# FA 22:1

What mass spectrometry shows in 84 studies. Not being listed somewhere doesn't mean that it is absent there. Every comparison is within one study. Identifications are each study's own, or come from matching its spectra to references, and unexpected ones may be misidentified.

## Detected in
blood plasma (Homo sapiens)	14 studies
blood serum (Homo sapiens)	10 studies
blood serum (Mus musculus)	7 studies
feces (Homo sapiens)	4 studies
liver (Mus musculus)	3 studies
breast milk (Homo sapiens)	2 studies
cecal contents (Mus musculus)	2 studies
gastrocnemius muscle (Mus musculus)	2 studies
blood plasma (Mus musculus)	2 studies
quadriceps muscle (Mus musculus)	2 studies
brain (Mus musculus)	2 studies
feces (Mus musculus)	2 studies
seed (Amaranthus caudatus)	1 study
seed (Amaranthus cruentus)	1 study
seed (Amaranthus hypochondriacus)	1 study
whole body (Anopheles coluzzii with Plasmodium falciparum)	1 study
taproot (Beta vulgaris)	1 study
copepodite (Calanus helgolandicus with Calanus finmarchicus)	1 study
kidney marrow (Danio rerio)	1 study
feces (Felis catus)	1 study
HEK293 cells (Homo sapiens)	1 study
blood (Homo sapiens)	1 study
HEK293T cells (Homo sapiens)	1 study
heart left ventricle (Homo sapiens)	1 study
colostrum (Homo sapiens)	1 study
786-O xenograft tumor (Homo sapiens with Mus musculus)	1 study
Ramos cells (Homo sapiens)	1 study
PC-3M cells (Homo sapiens)	1 study
skin (Homo sapiens)	1 study
patient-derived xenograft tumor (Homo sapiens with Mus musculus)	1 study
breast tumor (Homo sapiens)	1 study
meconium (Homo sapiens)	1 study
leukocytes (Homo sapiens)	1 study
HepaRG cells (Homo sapiens)	1 study
MCF-7 cells (Homo sapiens)	1 study
MDA-MB-231 cells (Homo sapiens)	1 study
esophageal squamous cell carcinoma cells (Homo sapiens)	1 study
glioblastoma xenograft (Homo sapiens with Mus musculus)	1 study
SW1990 cells (Homo sapiens)	1 study
pancreas (Homo sapiens)	1 study
Panc 10.05 cells (Homo sapiens)	1 study
ISE6 cells (Ixodes scapularis)	1 study
ISE6 cells (Ixodes scapularis with Anaplasma phagocytophilum)	1 study
ISE6 cells (Ixodes scapularis with Borrelia burgdorferi)	1 study
ISE6 cells (Ixodes scapularis with Rickettsia buchneri)	1 study
colon (Macaca fascicularis)	1 study
seed (Medicago truncatula)	1 study
epidermis (Mus musculus)	1 study
tear fluid (Mus musculus)	1 study
MSIE cells (Mus musculus)	1 study
lung (Mus musculus)	1 study
lens fiber cells (Mus musculus)	1 study
epididymal white adipose tissue (Mus musculus)	1 study
skeletal muscle (Mus musculus)	1 study
visceral white adipose tissue (Mus musculus)	1 study
embryonic stem cells (Mus musculus)	1 study
prostate (Mus musculus)	1 study
placenta (Mus musculus)	1 study
fetal serum (Mus musculus)	1 study
cerebral cortex (Mus musculus)	1 study
brown adipose tissue (Mus musculus)	1 study
embryonic fibroblasts (Mus musculus)	1 study
striatum (Mus musculus)	1 study
heart (Mus musculus)	1 study
cecal content (Rattus norvegicus)	1 study
blood serum (Rattus norvegicus)	1 study
blood serum (Sus scrofa)	1 study
heart (Sus scrofa)	1 study
supragingival dental plaque (microbial community with Homo sapiens)	1 study

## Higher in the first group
fatty acid fraction of free lipids from epidermis of newborn mice | Fatp4 knockout vs heterozygous control | 3.8× (n=4)
feces of pet cats | alimentary small cell lymphoma vs healthy | 11× (n=11)
dorsolateral prostate lobes of 24-week-old FVB mice | Hi-MYC vs wild type, both on control diet | 2.3× (n=6)
dorsolateral prostate lobes of 24-week-old FVB mice | Hi-MYC vs wild type, both on high-fat diet | 2× (n=6)
skin biopsies from the lower leg of older human adults | acute wound edge day 7 vs unwounded skin | 5.5× (n=13)
skin biopsies from the lower leg of older human adults | acute wound edge day 7 vs day 1 | 4.2× (n=13)
skin biopsies from the lower leg of older human adults | chronic venous ulcer edge vs unwounded skin | 3.1× (n=9)

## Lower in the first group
blood serum of 24-week-old FVB mice | high-fat diet vs control diet, both Hi-MYC | 1.7× (n=6)
SV40 large T-immortalized mouse embryonic fibroblasts | A769662 (8 h) vs DMSO | 2× (n=3)
SV40 large T-immortalized mouse embryonic fibroblasts | A769662 plus erastin vs erastin alone (8 h) | 2× (n=3)
fatty acid fraction of free lipids from epidermis of newborn mice | Fatp4 knockout with Fatp1 transgene vs Fatp4 knockout | 3.4× (n=5)
feces of female C57BL/6J mice | antibiotic treatment vs untreated | 1.8× (n=8)
gastrocnemius muscle of adult female C57BL/6J mice | cecal transfer from exercise-trained vs sedentary donors, both with hindlimb immobilization | 1.9× (n=9)
liver of mice | female vs male, both XY sex chromosomes | 2× (n=11)
liver of mice | female vs male, both XX sex chromosomes | 2.1× (n=10)
pancreatic tissue from patients with pancreatic ductal adenocarcinoma | PDAC tumor vs non-tumor pancreatic tissue | 1.9× (n=33)